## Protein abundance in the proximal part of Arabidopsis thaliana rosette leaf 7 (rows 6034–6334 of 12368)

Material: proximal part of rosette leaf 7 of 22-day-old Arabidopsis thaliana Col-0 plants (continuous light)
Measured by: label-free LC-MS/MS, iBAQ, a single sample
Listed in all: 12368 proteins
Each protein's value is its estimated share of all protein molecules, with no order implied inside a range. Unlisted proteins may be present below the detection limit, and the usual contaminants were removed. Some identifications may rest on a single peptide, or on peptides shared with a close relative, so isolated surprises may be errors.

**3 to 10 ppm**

| symbol | protein id | name |
| --- | --- | --- |
| AAO3 | Q7G9P4 | Abscisic-aldehyde oxidase |
| AIPP3 | Q8RXT5 | ASI1-immunoprecipitated protein 3 |
| ALB3L3 | Q0WUC5 | ALBINO3-like protein 3, mitochondrial |
| ALG11 | Q9XEE9 | GDP-Man:Man(3)GlcNAc(2)-PP-Dol alpha-1,2-mannosyltransferase |
| ALG9 | Q9FZ49 | Alpha-1,2-mannosyltransferase ALG9 |
| ALIS1 | Q9LTW0 | ALA-interacting subunit 1 |
| ANTR4 | Q66GI9 | Probable anion transporter 4, chloroplastic |
| AOX1B | O23913 | Ubiquinol oxidase 1b, mitochondrial |
| APUM6 | Q9C5E7 | Pumilio homolog 6, chloroplastic |
| ARC3 | Q6F6B5 | Protein ACCUMULATION AND REPLICATION OF CHLOROPLASTS 3, chloroplastic |
| ARP | P45951 | DNA-(apurinic or apyrimidinic site) endonuclease, chloroplastic |
| ASG2 | Q94BQ3 | Protein ALTERED SEED GERMINATION 2 |
| ASK1 | P43288 | Shaggy-related protein kinase alpha |
| ASP4 | P46646 | Aspartate aminotransferase, cytoplasmic isozyme 2 |
| At1g01180 | AT1G01180 | S-adenosyl-L-methionine-dependent methyltransferases superfamily protein |
| At1g03100 | Q9SA60 | Pentatricopeptide repeat-containing protein At1g03100, mitochondrial |
| At1g06640 | Q9C5K7 | 1-aminocyclopropane-1-carboxylate oxidase homolog 2 |
| At1g06960 | Q8H1S6 | U2 small nuclear ribonucleoprotein B'' 2 |
| At1g07650 | C0LGE0 | Probable LRR receptor-like serine/threonine-protein kinase At1g07650 |
| At1g08170 | Q9SGE3 | Histone H2B.2 |
| At1g11170 | AT1G11170 | Lysine ketoglutarate reductase trans-splicing-like protein (DUF707) |
| At1g11480 | AT1G11480 | Eukaryotic translation initiation factor-like protein |
| At1g15480 | Q9XI21 | Pentatricopeptide repeat-containing protein At1g15480, mitochondrial |
| At1g16210 | AT1G16210 | Coiled-coil domain-containing protein |
| At1g16560 | AT1G16560 | Post-GPI attachment to proteins factor 3 |
| At1g16700 | Q9FX83 | NADH dehydrogenase [ubiquinone] iron-sulfur protein 8-B, mitochondrial |
| At1g16740 | AT1G16740 | 50S ribosomal protein L20 |
| At1g24350 | AT1G24350 | AT1G24350 protein |
| At1g26170 | AT1G26170 | ARM repeat superfamily protein |
| At1g26740 | AT1G26740 | Large ribosomal subunit protein bL32m |
| At1g27752 | AT1G27752 | Ubiquitin system component Cue protein |
| At1g30440 | Q9S9Q9 | BTB/POZ domain-containing protein At1g30440 |
| AT1G34350 | AT1G34350 |  |
| At1g42440 | AT1G42440 | At1g42440/F7F22_7 |
| At1g48660 | AT1G48660 | Auxin-responsive GH3 family protein |
| At1g48750 | AT1G48750 | (thale cress) hypothetical protein |
| At1g55840 | AT1G55840 | At1g55840/F14J16_2 |
| At1g56140 | C0LGH3 | Probable LRR receptor-like serine/threonine-protein kinase At1g56140 |
| At1g56440 | AT1G56440 | TPR5 |
| At1g60770 | O22714 | Large ribosomal subunit protein mL101 (rPPR4) |
| At1g62850 | AT1G62850 | Class I peptide chain release factor |
| At1g66900 | AT1G66900 | (thale cress) hypothetical protein |
| At1g67865 | AT1G67865 | At1g67862/At1g67862 |
| At1g69980 | AT1G69980 | At1g69980 |
| At1g70100 | AT1G70100 | Neurofilament heavy protein |
| At1g71170 | Q9C991 | Probable 3-hydroxyisobutyrate dehydrogenase-like 2, mitochondrial |
| At1g73090 | AT1G73090 | Uncharacterized protein At1g73090 |
| At1g74320 | Q8L518 | Probable choline kinase 2 |
| At1g80530 | AT1G80530 | Major facilitator superfamily protein |
| At2g04650 | AT2G04650 | Uncharacterized protein |
| At2g18330 | AT2G18330 | AAA-type ATPase family protein |
| At2g18630 | Q56XQ0 | UPF0496 protein At2g18630 |
| At2g18940 | O64624 | Pentatricopeptide repeat-containing protein At2g18940, chloroplastic |
| At2g25730 | AT2G25730 | Zinc finger FYVE domain protein |
| At2g27360 | Q9ZQI3 | GDSL esterase/lipase At2g27360 |
| At2g30270 | Q8GWL2 | Protein LURP-one-related 7 |
| At2g32840 | AT2G32840 | Proline-rich family protein |
| At2g36290 | AT2G36290 | Alpha/beta-Hydrolases superfamily protein |
| At2g39440 | AT2G39440 | Ribonuclease H2 subunit C-like protein |
| At2g40230 | AT2G40230 | (thale cress) hypothetical protein |
| At2g42310 | AT2G42310 | Uncharacterized protein |
| At2g43620 | O22841 | Endochitinase At2g43620 |
| At2g46780 | AT2G46780 | RRM domain-containing protein |
| At2g46900 | AT2G46900 | AT2G46900 protein |
| At3g01590 | AT3G01590 | glucose-6-phosphate 1-epimerase |
| At3g01800 | AT3G01800 | Ribosome-recycling factor, chloroplastic |
| At3g04200 | Q9M8X6 | Germin-like protein subfamily 1 member 6 |
| At3g05190 | Q8W0Z7 | Branched-chain-amino-acid aminotransferase-like protein 1 |
| At3g10530 | AT3G10530 | BING4 C-terminal domain-containing protein |
| AT3G10630 | AT3G10630 | Glycosyltransferase |
| At3g11230 | Q9C777 | Protein yippee-like At3g11230 |
| At3g11320 | Q5XF09 | Probable sugar phosphate/phosphate translocator At3g11320 |
| At3g14090 | AT3G14090 | Exocyst subunit Exo70 family protein |
| At3g16175 | AT3G16175 | Acyl-coenzyme A thioesterase 13 |
| At3g18240 | AT3G18240 | Small ribosomal subunit protein mS35 mitochondrial conserved domain-containing protein |
| At3g20230 | AT3G20230 | Ribosomal L18p/L5e family protein |
| At3g25470 | AT3G25470 | RNA-binding S4 domain-containing protein |
| At3g26580 | AT3G26580 | (thale cress) hypothetical protein |
| At3g26760 | AT3G26760 | Alcohol dehydrogenase-like protein |
| AT3G42850 | AT3G42850 |  |
| At3g47850 | AT3G47850 | tRNA (Ile)-lysidine synthase |
| At3g55890 | Q9LY56 | Protein yippee-like At3g55890 |
| At3g58470 | AT3G58470 | Protein-lysine N-methyltransferase At3g58470 |
| At3g58530 | Q8LB33 | F-box protein At3g58530 |
| At3g59630 | AT3G59630 | 2-(3-amino-3-carboxypropyl)histidine synthase subunit 2 |
| At4g01210 | AT4G01210 | Uncharacterized protein AT4g01210 |
| AT4G02720 | AT4G02720 |  |
| At4g05400 | AT4G05400 | At4g05400 |
| At4g12310 | AT4G12310 | CYP706A5 |
| At4g12900 | AT4G12900 | Gamma interferon responsive lysosomal thiol (GILT) reductase family protein |
| At4g13220 | AT4G13220 | AT4G13220 protein |
| At4g15420 | AT4G15420 | Ubiquitin fusion degradation UFD1 family protein |
| At4g17650 | AT4G17650 | (thale cress) hypothetical protein |
| At4g21770 | Q9SVS0 | RNA pseudouridine synthase 6, chloroplastic |
| At4g22490 | AT4G22490 | RCc3-like protein |
| At4g24100 | AT4G24100 | Protein kinase domain-containing protein |
| At4g24270 | AT4G24270 | RRM domain-containing protein |
| At4g24805 | AT4G24805 | (thale cress) hypothetical protein |
| At4g26965 | AT4G26965 | NADH dehydrogenase [ubiquinone] 1 alpha subcomplex subunit 12 |
| At4g27020 | AT4G27020 | AT4g27020/F10M23_360 |
| At4g33180 | AT4G33180 | Alpha/beta-Hydrolases superfamily protein |
| At4g33400 | AT4G33400 | Dem-like protein |
| At4g35335 | F4JN00 | CMP-sialic acid transporter 4 |
| At4g36190 | AT4G36190 | At4g36190 |
| At4g36960 | AT4G36960 | RRM domain-containing protein |
| At4g37310 | AT4G37310 | Cytochrome P450 like protein |
| At5g01210 | AT5G01210 | AT5g01210/F7J8_190 |
| At5g06120 | AT5G06120 | ARM repeat superfamily protein |
| At5g10020 | Q0WR59 | Probable inactive receptor kinase At5g10020 |
| At5g10070 | AT5G10070 | 18S rRNA aminocarboxypropyltransferase |
| At5g11240 | AT5G11240 | Uncharacterized protein At5g11240 |
| At5g11730 | AT5G11730 | At5g11730 |
| At5g13950 | AT5G13950 | DEUBAD domain-containing protein |
| At5g15780 | AT5G15780 | Proline-rich protein |
| At5g15810 | Q9LFU5 | tRNA (guanine(26)-N(2))-dimethyltransferase 1 |
| At5g18230 | AT5G18230 | Uncharacterized protein At5g18230 |
| At5g19500 | AT5G19500 | At5g19500 |
| At5g19950 | AT5G19950 | Tudor domain protein (DUF1767) |
| At5g26110 | AT5G26110 | non-specific serine/threonine protein kinase |
| At5g36290 | Q93Y38 | GDT1-like protein 3 |
| AT5G37420 | AT5G37420 |  |
| AT5G43020 | AT5G43020 |  |
| At5g44600 | AT5G44600 | S-adenosyl-L-methionine-dependent methyltransferases superfamily protein |
| At5g44660 | AT5G44660 | Uncharacterized protein |
| AT5G46020 | AT5G46020 |  |
| At5g49540 | AT5G49540 | ER membrane protein complex subunit 6 |
| At5g51220 | AT5G51220 | Uncharacterized protein At5g51220 |
| At5g52220 | AT5G52220 | Chromosome transmission fidelity-like protein |
| At5g55670 | AT5G55670 | (thale cress) hypothetical protein |
| At5g57370 | AT5G57370 | U4/U6.U5 small nuclear ribonucleoprotein 27kDa protein domain-containing protein |
| At5g58480 | Q9FGH4 | Glucan endo-1,3-beta-glucosidase 9 |
| At5g59080 | AT5G59080 | Uncharacterized protein |
| At5g60590 | AT5G60590 | Threonylcarbamoyl-AMP synthase |
| AT5G63060 | AT5G63060 |  |
| At5g63670 | Q94C60 | Transcription elongation factor SPT4 homolog 2 |
| At5g64480 | AT5G64480 | At5g64480 |
| At5g66810 | AT5G66810 | CTLH domain-containing protein |
| ATI1 | O82775 | ATG8-interacting protein 1 |
| ATTI4 | Q8RYE7 | Defensin-like protein 196 |
| BAG1 | Q9LIB3 | BAG family molecular chaperone regulator 8, chloroplastic |
| BAHD1 | Q9FI40 | BAHD acyltransferase At5g47980 |
| BRCC36A | AT1G80210 |  |
| BT1 | Q9SUV1 | Adenine nucleotide transporter BT1, chloroplastic/mitochondrial |
| BXL2 | Q94KD8 | Probable beta-D-xylosidase 2 |
| CALS12 | Q9ZT82 | Callose synthase 12 |
| CALS2 | Q9SL03 | Callose synthase 2 |
| CCZ1B | C0Z274 | Vacuolar fusion protein CCZ1 homolog B |
| CDA6 | Q9SU86 | Cytidine deaminase 6 |
| CKL8 | Q9LSX4 | Casein kinase 1-like protein 8 |
| CM1 | P42738 | Chorismate mutase 1, chloroplastic |
| COR15A | Q42512 | Protein COLD-REGULATED 15A, chloroplastic |
| CP1 | Q9FDX6 | Calcium-binding protein CP1 |
| CP2 | P0DO23 | 2-oxoglutarate and iron-dependent oxygenase domain-containing protein CP2 |
| CPK4 | Q38869 | Calcium-dependent protein kinase 4 |
| CPN60A2 | Q56XV8 | Chaperonin 60 subunit alpha 2, chloroplastic |
| CPRD49 | Q9SRM5 | GDSL esterase/lipase CPRD49 |
| CPSF30 | A9LNK9 | 30-kDa cleavage and polyadenylation specificity factor 30 |
| CRWN3 | Q9CA42 | Protein CROWDED NUCLEI 3 |
| CSLB3 | Q8RX83 | Cellulose synthase-like protein B3 |
| CSLC4 | Q9LJP4 | Xyloglucan glycosyltransferase 4 |
| CYCL1-1 | Q8RWV3 | Cyclin-L1-1 |
| CYP23 | Q8LDR3 | Peptidyl-prolyl cis-trans isomerase CYP23 |
| CYP71B11 | P58049 | Cytochrome P450 71B11 |
| CYP71B36 | Q9LIP4 | Cytochrome P450 71B36 |
| DAPB2 | Q8LB01 | 4-hydroxy-tetrahydrodipicolinate reductase 2, chloroplastic |
| DBR4 | Q8H1D4 | Double-stranded RNA-binding protein 4 |
| DOT2 | Q9LFE0 | SART-1 family protein DOT2 |
| DWA2 | Q6NPN9 | WD repeat-containing protein DWA2 |
| DYW7 | Q9FXH1 | Pentatricopeptide repeat-containing protein At1g19720 |
| ECT1 | Q3MK94 | YTH domain-containing protein ECT1 |
| EDR1 | Q9FPR3 | Serine/threonine-protein kinase EDR1 |
| ELP1 | Q9FNA4 | Elongator complex protein 1 |
| emb1129 | AT1G49400 |  |
| EML3 | F4K2F0 | Protein EMSY-LIKE 3 |
| ERV1 | Q8GXX0 | FAD-linked sulfhydryl oxidase ERV1 |
| ESP3 | Q8VY00 | Pre-mRNA-splicing factor ATP-dependent RNA helicase DEAH1 |
| EX1 | Q93YW0 | Protein EXECUTER 1, chloroplastic |
| EX2 | Q94AT5 | Protein EXECUTER 2, chloroplastic |
| FAO3 | Q9LW56 | Long-chain-alcohol oxidase FAO3 |
| FD2 | P16972 | Ferredoxin-2, chloroplastic |
| FGT1 | F4IF36 | Protein FORGETTER 1 |
| FH18 | Q9SK28 | Formin-like protein 18 |
| FTA | Q9LX33 | Protein farnesyltransferase/geranylgeranyltransferase type-1 subunit alpha |
| FY | Q6NLV4 | Flowering time control protein FY |
| GAMMACAL2 | Q9SMN1 | Gamma carbonic anhydrase-like 2, mitochondrial |
| GCP2 | Q9C5H9 | Gamma-tubulin complex component 2 |
| GHR1 | C0LGQ9 | LRR receptor-like serine/threonine-protein kinase GHR1 |
| GRXC3 | Q9FVX1 | Glutaredoxin-C3 |
| HDA6 | Q9FML2 | Histone deacetylase 6 |
| HIPP25 | O49613 | Heavy metal-associated isoprenylated plant protein 25 |
| HISN5A | P34047 | Imidazoleglycerol-phosphate dehydratase 1, chloroplastic |
| HMGB9 | Q9SGS2 | High mobility group B protein 9 |
| HNL | Q9LFT6 | Alpha-hydroxynitrile lyase |
| HPTG1 | Q94F27 | Hydroxyproline O-galactosyltransferase HPGT1 |
| HSFA1B | O81821 | Heat stress transcription factor A-1b |
| ICR2 | Q9ZQC5 | Interactor of constitutive active ROPs 2, chloroplastic |
| IJ | Q9LDY9 | Protein Iojap, chloroplastic |
| ILP1 | Q9FNN3 | Transcriptional repressor ILP1 |
| IP5P15 | Q84W55 | Type II inositol polyphosphate 5-phosphatase 15 |
| IPS2 | Q38862 | Inositol-3-phosphate synthase isozyme 2 |
| IPT9 | Q9C5J6 | tRNA dimethylallyltransferase 9 |
| KELP | O65155 | RNA polymerase II transcriptional coactivator KELP |
| KIN13A | Q940B8 | Kinesin-like protein KIN-13A |
| KLCR2 | Q9LII8 | Protein KINESIN LIGHT CHAIN-RELATED 2 |
| LAF3 | A0A1I9LN01 | Protein LONG AFTER FAR-RED 3 |
| LBD1 | Q9LQR0 | LOB domain-containing protein 1 |
| LOG2 | Q9S752 | Probable E3 ubiquitin-protein ligase LOG2 |
| LRK10L-1.4 | F4HQ17 | LEAF RUST 10 DISEASE-RESISTANCE LOCUS RECEPTOR-LIKE PROTEIN KINASE-like 1.4 |
| LTP7 | Q9ZUK6 | Non-specific lipid-transfer protein 7 |
| LWD1 | Q9LPV9 | WD repeat-containing protein LWD1 |
| MAN6 | Q9LZV3 | Mannan endo-1,4-beta-mannosidase 6 |
| MBF1A | Q9SJI8 | Multiprotein-bridging factor 1a |
| MED9 | Q8RWA2 | Mediator of RNA polymerase II transcription subunit 9 |
| MES18 | Q9LVL9 | Methylesterase 18 |
| MGD2 | O82730 | Monogalactosyldiacylglycerol synthase 2, chloroplastic |
| MGD3 | Q9SI93 | Monogalactosyldiacylglycerol synthase 3, chloroplastic |
| MO2 | O81816 | Monooxygenase 2 |
| MOB1A | Q9FHI1 | MOB kinase activator-like 1A |
| MOR1 | Q94FN2 | Protein MOR1 |
| MOS4 | Q949S9 | Pre-mRNA-splicing factor SPF27 homolog |
| MSRB9 | Q84JT6 | Peptide methionine sulfoxide reductase B9 |
| MTB | Q94AI4 | N6-adenosine-methyltransferase non-catalytic subunit MTB |
| NAP1 | Q5S2C4 | Protein NAP1 |
| NAR1 | Q94CL6 | Protein NAR1 |
| NDF5 | Q9C503 | Protein NDH-DEPENDENT CYCLIC ELECTRON FLOW 5 |
| ndhL | Q9CAC5 | NAD(P)H-quinone oxidoreductase subunit L, chloroplastic |
| NET1D | F4HZB5 | Protein NETWORKED 1D |
| NFD2 | Q9FYL8 | Protein NUCLEAR FUSION DEFECTIVE 2 |
| NLE1 | Q9FLX9 | Notchless protein homolog |
| NUDT16 | Q9LHK1 | Nudix hydrolase 16, mitochondrial |
| OFUT9 | Q8H1E6 | O-fucosyltransferase 9 |
| OPT7 | O82485 | Oligopeptide transporter 7 |
| P85 | F4JNX2 | Senescence/dehydration-associated protein At4g35985, chloroplastic |
| PAP17 | Q9SCX8 | Purple acid phosphatase 17 |
| PAPS1 | Q9LMT2 | Nuclear poly(A) polymerase 1 |
| PAT07 | Q0WQK2 | Probable protein S-acyltransferase 7 |
| PAT08 | Q9SB58 | Protein S-acyltransferase 8 |
| PBL1 | Q8H186 | Probable serine/threonine-protein kinase PBL1 |
| PCO4 | Q9SJI9 | Plant cysteine oxidase 4 |
| PDAT2 | Q9FYC7 | Putative phospholipid:diacylglycerol acyltransferase 2 |
| PES2 | Q9LW26 | Phytyl ester synthase 2, chloroplastic |
| PHT4;4 | Q8GX78 | Ascorbate transporter, chloroplastic |
| PIN4 | Q8RWZ6 | Auxin efflux carrier component 4 |
| PIR | Q5S2C3 | Protein PIR |
| PME8 | O23038 | Probable pectinesterase 8 |
| PMEI7 | Q9SB37 | Pectinesterase inhibitor 7 |
| POLA2 | AT1G67630 |  |
| POLD1 | Q9LVN7 | DNA polymerase delta catalytic subunit |
| PP2A3 | Q07100 | Serine/threonine-protein phosphatase PP2A-3 catalytic subunit |
| PPX1 | P48529 | Serine/threonine-protein phosphatase PP-X isozyme 1 |
| PRP38 | Q8LB54 | Pre-mRNA-splicing factor 38 |
| PTI13 | B9DFG5 | PTI1-like tyrosine-protein kinase 3 |
| PTL | Q9LZS0 | Trihelix transcription factor PTL |
| PUB20 | Q9C8D1 | U-box domain-containing protein 20 |
| PUB41 | Q0WUF6 | U-box domain-containing protein 41 |
| PUX2 | Q9ZU93 | Plant UBX domain-containing protein 2 |
| RABH1C | Q9SMR4 | Ras-related protein RABH1c |
| RBR1 | Q9LKZ3 | Retinoblastoma-related protein 1 |
| RH46 | Q9LYJ9 | DEAD-box ATP-dependent RNA helicase 46 |
| RPL2-C | Q8VZU4 | Large ribosomal subunit protein uL2my, C-terminal part |
| RPN8B | Q9C774 | 26S proteasome non-ATPase regulatory subunit 7 homolog B |
| RPS17D | Q9LZ17 | Small ribosomal subunit protein eS17w |
| RPS2D | Q9SCM3 | Small ribosomal subunit protein uS5w |
| RPS7 | P92557 | Small ribosomal subunit protein uS7m |
| RPS9C | Q9FLF0 | Small ribosomal subunit protein uS4y |
| RRP44A | Q9SHL7 | Exosome complex exonuclease RRP44 homolog A |
| RTM1 | Q9SE37 | Protein RESTRICTED TEV MOVEMENT 1 |
| RUS1 | Q7X6P3 | Protein root UVB sensitive 1, chloroplastic |
| SCL33 | Q9SEU4 | Serine/arginine-rich SC35-like splicing factor SCL33 |
| SEC5B | F4HWE6 | Exocyst complex component SEC5B |
| SMD3A | Q9S7E6 | Small nuclear ribonucleoprotein SmD3a |
| SQE6 | O65402 | Squalene epoxidase 6 |
| SR30 | Q9XFR5 | Serine/arginine-rich splicing factor SR30 |
| SRF5 | Q6R2K1 | Protein STRUBBELIG-RECEPTOR FAMILY 5 |
| SRM1 | Q9FNN6 | Transcription factor SRM1 |
| STP4 | Q39228 | Sugar transport protein 4 |
| SURF1 | Q9SE51 | Surfeit locus protein 1 |
| SYD | F4IHS2 | Chromatin structure-remodeling complex protein SYD |
| TBL10 | Q9LDG2 | Protein trichome birefringence-like 10 |
| TBL40 | Q67XC4 | Protein trichome birefringence-like 40 |
| TCP8 | Q9C518 | Transcription factor TCP8 |
| TENA_E | Q9ASY9 | Bifunctional TENA-E protein |
| TIM21 | Q1G3L1 | Probable mitochondrial import inner membrane translocase subunit TIM21 |
| TMN10 | Q8RWW1 | Transmembrane 9 superfamily member 10 |
| TNO1 | F4I9A2 | Trans-Golgi network-localized SYP41-interacting protein 1 |
| TOL6 | O80910 | TOM1-like protein 6 |
| TOZ | Q9LFE2 | Protein TORMOZ EMBRYO DEFECTIVE |
| TRZ4 | F4J1H7 | tRNAse Z TRZ4, mitochondrial |
| TYW1 | Q8RXN5 | S-adenosyl-L-methionine-dependent tRNA 4-demethylwyosine synthase |
| UGD1 | Q9FZE1 | UDP-glucose 6-dehydrogenase 1 |
| UGT72B2 | Q8W4C2 | UDP-glycosyltransferase 72B2 |
| UGT73B1 | Q8VZE9 | UDP-glycosyltransferase 73B1 |
| UGT86A1 | Q9SJL0 | UDP-glycosyltransferase 86A1 |
| URT1 | O64642 | UTP:RNA uridylyltransferase 1 |
| VAMP724 | O23429 | Vesicle-associated membrane protein 724 |
| VPS35B | F4I0P8 | Vacuolar protein sorting-associated protein 35B |
| VSR7 | Q8L7E3 | Vacuolar-sorting receptor 7 |
| XYLT | Q9LDH0 | Beta-1,2-xylosyltransferase |
| YAO | Q9M0V4 | U3 snoRNP-associated protein-like YAO |
| YLMG1-2 | Q9SUE0 | YlmG homolog protein 1-2, chloroplastic |
| ZW10 | O48626 | Centromere/kinetochore protein zw10 homolog |